# Metabolites detected in mouse feces by negative-mode LC-MS/MS in a DSS colitis and exosome treatment study

Feces were collected from healthy mice, from mice given dextran sulfate sodium (DSS) in drinking water for a week to erode the colonic epithelium and cause colitis, and from DSS-treated mice that also received intraperitoneal mesenchymal stem cell-derived exosomes. Methanol extracts were profiled by reverse-phase liquid chromatography with negative-mode electrospray mass spectrometry. The list gives the compounds annotated across all groups together, without amounts.

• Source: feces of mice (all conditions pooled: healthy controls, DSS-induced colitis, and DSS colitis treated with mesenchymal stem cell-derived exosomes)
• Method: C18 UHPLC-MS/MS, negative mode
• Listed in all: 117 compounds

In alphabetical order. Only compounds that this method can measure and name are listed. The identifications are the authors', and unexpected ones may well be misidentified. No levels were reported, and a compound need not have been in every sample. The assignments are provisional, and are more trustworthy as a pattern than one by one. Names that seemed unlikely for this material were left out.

• 10-Hydroxystearic acid
• 12alpha-Hydroxy-3-oxo-5beta-cholanoic acid
• 2-Aminoadipic acid
• 2-Hydroxybutyric acid
• 2-Hydroxyglutaric acid
• 2-Hydroxyisocaproic acid
• 2-Oxoglutaric acid
• 3-(3-Hydroxyphenyl)propanoic acid
• 3-[4-(Sulfooxy)phenyl]propanoic acid
• 3-Hydroxydecanoic acid
• 3-Hydroxydodecanoic acid
• 3-Hydroxyisovaleric acid
• 3-Oxocholic acid
• 4-Hydroxycinnamic acid
• 4-Pyridoxic acid
• 9,10-DiHOME
• Ala-Ala
• Ala-Asp
• Ala-Glu
• Ala-Met
• Ala-Pro
• Ala-Thr
• Ala-Tyr
• Ala-Val
• Allantoin
• Arachidic acid
• Arachidonic acid
• Asp-Gly
• Asparagine
• Aspartic acid
• Azelaic acid
• Caffeic acid
• Citric acid
• Cyclo(Leu-Pro)
• Deoxyguanosine
• Deoxyinosine
• Deoxyuridine
• Dihomo-gamma-linolenic acid
• Dihydrocaffeic acid
• Dihydroferulic acid
• EPA
• FA 22:4
• FA 22:5
• Fumaric acid
• gamma-Glu-Ile
• gamma-Glu-Phe
• gamma-Glu-Tyr
• Gln-Tyr
• Glu-Asp
• Glu-Ser
• Glucose 6-phosphate
• Glutaric acid
• Gly-Leu
• Gly-Thr
• Guanosine
• Heptadecanoic acid
• Histidine
• Hydroxyphenyllactic acid
• Hypoxanthine
• Ile-Asn
• Ile-Gly
• Ile-Leu
• Indoxyl sulfate
• Inosine
• Isolithocholic acid
• Ketoleucine
• Lithocholic acid 3-sulfate
• LPA 18:1
• LPE 16:0
• LPE 16:1
• LPE 18:2
• LPE 22:6
• LPG 16:0
• Lysine
• Malic acid
• Malonic acid
• Mevalonic acid
• Myristic acid
• N-Acetylaspartic acid
• N-Acetylglutamic acid
• N-Acetylornithine
• N-Acetylphenylalanine
• N-Acetyltyrosine
• Nicotinic acid
• O-Desmethylangolensin
• omega-Muricholic acid
• p-Cresol sulfate
• Pantothenic acid
• Pentadecanoic acid
• Phe-Ala
• Phenol sulfate
• Phenylacetylglutamine
• Pimelic acid
• Pro-Ser
• Quinic acid
• Sebacic acid
• Ser-Gly
• Ser-Ser
• Stearic acid
• Suberic acid
• Succinic acid
• Taurochenodeoxycholic acid
• Taurocholic acid
• Taurolithocholic acid
• Tetradecanedioic acid
• Threonic acid
• Thymidine
• Tyr-Leu
• Undecanedioic acid
• Uric acid
• Urobilin
• Val-Ser
• Val-Tyr
• Xanthine
• Xanthosine
• Xanthurenic acid
• Xylulose

Many of the names are typical products of gut bacteria acting on diet and host secretions, such as phenolic acids (dihydrocaffeic, dihydroferulic and 3-(3-hydroxyphenyl)propanoic acid), the tyrosine- and tryptophan-derived conjugates p-cresol sulfate and indoxyl sulfate, and secondary or modified bile acids such as isolithocholic acid and omega-muricholic acid. O-Desmethylangolensin is a bacterial metabolite of the soy isoflavone daidzein and most likely reflects soy in the chow. Annotations of short dipeptides rest partly on spectral matching and may not resolve isomers such as Ile and Leu.